## 6-Oxopiperidine-2-carboxylic acid

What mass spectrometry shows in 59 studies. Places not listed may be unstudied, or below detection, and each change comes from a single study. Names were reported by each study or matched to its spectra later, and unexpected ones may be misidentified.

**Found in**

blood plasma (Homo sapiens) — 15 studies
blood serum (Homo sapiens) — 7 studies
blood serum (Mus musculus) — 6 studies
feces (Homo sapiens) — 4 studies
urine (Homo sapiens) — 3 studies
blood plasma (Mus musculus) — 2 studies
liver (Mus musculus) — 2 studies
brain (Mus musculus) — 2 studies
grain (Oryza sativa) — 2 studies
seed (Amaranthus caudatus) — 1 study
taproot (Beta vulgaris) — 1 study
milk (Bos taurus) — 1 study
blood serum (Capra hircus) — 1 study
feces (Felis catus) — 1 study
blood serum (Gallus gallus) — 1 study
jejunal contents (Gallus gallus) — 1 study
HEK293 cells (Homo sapiens) — 1 study
H1792 cells (Homo sapiens) — 1 study
colostrum (Homo sapiens) — 1 study
patient-derived xenograft tumor (Homo sapiens with Mus musculus) — 1 study
MCF-7 cells (Homo sapiens) — 1 study
MDA-MB-231 cells (Homo sapiens) — 1 study
glioblastoma xenograft (Homo sapiens with Mus musculus) — 1 study
Panc 10.05 cells (Homo sapiens) — 1 study
seed (Medicago truncatula) — 1 study
feces (Mus musculus) — 1 study
lung (Mus musculus) — 1 study
kidney (Mus musculus) — 1 study
epididymal white adipose tissue (Mus musculus) — 1 study
placenta (Mus musculus) — 1 study
fetal serum (Mus musculus) — 1 study
cecal contents (Mus musculus) — 1 study
embryonic fibroblasts (Mus musculus) — 1 study
striatum (Mus musculus) — 1 study
cecal content (Rattus norvegicus) — 1 study
blood serum (Rattus norvegicus) — 1 study
cultured cells (Saccharomyces cerevisiae) — 1 study
blood serum (Sus scrofa) — 1 study
heart (Sus scrofa) — 1 study

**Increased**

transplant recipients at acute GVHD onset vs healthy sibling donors [human EDTA blood plasma from adults in HLA-identical sibling stem cell transplant pairs]: 1.7-fold (n=26)
stroke ipsilateral vs sham, 1 day [brain tissue (cortex, hippocampus and thalamus) of male C57BL/6J mice]: 1.5-fold (n=6)
postnatal day 56 vs postnatal day 21, vehicle-treated [mid-brain segment including basal ganglia of C57BL/6 mice]: 1.9-fold (n=6)
120 d storage at 12 °C vs at harvest [taproots of greenhouse-grown sugarbeet (Beta vulgaris) plants]: 2.2-fold (n=6)
storage at 12 °C vs 5 °C, both for 120 d [taproots of greenhouse-grown sugarbeet (Beta vulgaris) plants]: 2.8-fold (n=6)

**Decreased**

transplant recipients at acute GvHD onset vs healthy sibling donors [EDTA blood plasma of adults]: 2.7-fold (n=12)